# Acylcarnitines in mouse heart after four weeks of swimming versus sedentary controls

Mice swam twice daily on a ramped schedule for four weeks, a regimen that causes physiological cardiac hypertrophy, and their hearts were collected 24 hours after the last session alongside hearts from sedentary mice. Acylcarnitines, the carnitine esters that shuttle acyl groups across the mitochondrial membrane, were measured by reverse-phase LC-MS in positive mode. Their pattern reflects how fatty acids, branched-chain amino acids and acetyl-CoA are being handled in cardiac mitochondria.

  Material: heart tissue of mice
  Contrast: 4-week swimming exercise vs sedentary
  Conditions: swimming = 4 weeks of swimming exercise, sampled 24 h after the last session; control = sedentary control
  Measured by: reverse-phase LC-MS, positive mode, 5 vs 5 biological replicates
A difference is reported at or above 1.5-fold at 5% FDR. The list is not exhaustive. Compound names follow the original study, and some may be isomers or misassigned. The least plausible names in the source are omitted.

Of 22 compounds compared, 5 were higher and 2 lower in “swimming” than in “control”.

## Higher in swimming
{"molecule": "CAR 2:0", "fold": "6.2×", "replicates agreeing": "5/5"}
{"molecule": "CAR 4:0", "fold": "5.9×", "replicates agreeing": "5/5"}
{"molecule": "CAR 20:4", "fold": "5.1×", "replicates agreeing": "5/5"}
{"molecule": "Isovalerylcarnitine", "fold": "4.1×", "replicates agreeing": "5/5"}
{"molecule": "CAR 5:1", "fold": "3.4×", "replicates agreeing": "4/5"}

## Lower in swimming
{"molecule": "CAR 18:0", "fold": "4.4×", "replicates agreeing": "4/5"}
{"molecule": "Cer 18:1;O2/18:1", "fold": "2.4×", "replicates agreeing": "5/5"}

The higher species are mainly short-chain acylcarnitines: acetylcarnitine, butyrylcarnitine, and the branched-chain amino acid-derived isovalerylcarnitine and C5:1 carnitine, pointing to a larger pool of short-chain acyl-CoAs in the trained heart. Arachidonoylcarnitine also rises, while stearoylcarnitine moves the other way. One exercised heart shows little of this pattern, and the controls vary more among themselves than the exercised animals do.